Title: Metabolites of Pacific oyster (Crassostrea gigas) sperm in clean seawater, positive-mode LC-MS

Sperm from the gonads of male Pacific oysters were incubated for 30 minutes in seawater with no norgestrel added. They serve as the untreated reference in a study of the synthetic progestin norgestrel, an aquatic pollutant. Pelleted and washed sperm were extracted with methanol–water and analysed by untargeted liquid chromatography–mass spectrometry in positive ion mode.

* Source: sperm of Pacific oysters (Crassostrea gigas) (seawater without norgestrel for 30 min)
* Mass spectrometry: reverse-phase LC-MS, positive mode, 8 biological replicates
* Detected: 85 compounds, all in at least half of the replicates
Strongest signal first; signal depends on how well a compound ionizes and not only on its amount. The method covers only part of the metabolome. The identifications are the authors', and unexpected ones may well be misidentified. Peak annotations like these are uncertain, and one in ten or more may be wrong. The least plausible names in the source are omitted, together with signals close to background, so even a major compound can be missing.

CAR 16:0; 1-Methylnicotinamide; Choline; Methionine sulfoxide; LPC 22:6; 2-Phosphoglyceric acid; PC 18:1_20:5; CAR 14:0; DG 18:0_20:4; Sphinganine; Adenosine; LPC 18:2; CAR 3:0; AMP.
LPE 16:0; Xanthine; LPC 18:1; Inosine; Guanosine; CAR 2:0; Pyroglutamic acid; CAR 4:0; CAR 18:0; Methionine; Carnitine; Pro-Ala; Lysine; CAR 5:0.
LPC O-16:0; Ornithine; PC 18:1_18:1; Arginine; PC O-16:0/20:5; CAR 18:1; LPC 22:5; LPC P-16:0; Gly-Lys; DG 18:0_18:2; LPE 18:1; PC 18:0_20:4; Nicotinic acid; CAR 12:0.
PC 16:0_16:0; Succinic acid; CAR 18:2; Thr-Glu; Phosphoethanolamine; CAR 8:0; Ribose; Glutathione; PE 18:0_18:1; LPC 14:0; PC 18:0_20:5; Isocitric acid; 5'-Methylthioadenosine; Glutathione disulfide.
CAR 6:0; Gly-Pro; Glycerophosphocholine; LPC 20:4; Spermidine; Threonine; MG 16:0; Tyr-Phe; Hypotaurine; ADP; CDP-choline; DG 18:0_22:6; Saccharopine; Trp-Thr.
PC O-16:0_22:6; UDP; Tyr-Lys; Pro-Trp; Glycerophosphoethanolamine; S-Adenosylhomocysteine; Pro-Val; Arg-Ile; Cer 18:1;O2/16:0; Thymidine; GABA; Pro-Ile; Deoxyadenosine; Riboflavin.
UDP-glucose.

Acylcarnitines are prominent, with CAR 16:0, CAR 14:0 and short-chain forms such as CAR 3:0 and CAR 2:0 near the top, and free carnitine is also detected. These are carriers of fatty acids into mitochondria for beta-oxidation. Choline, several lysophosphatidylcholines and phosphatidylcholines carrying polyunsaturated chains such as 20:5 and 22:6 reflect membrane lipid metabolism.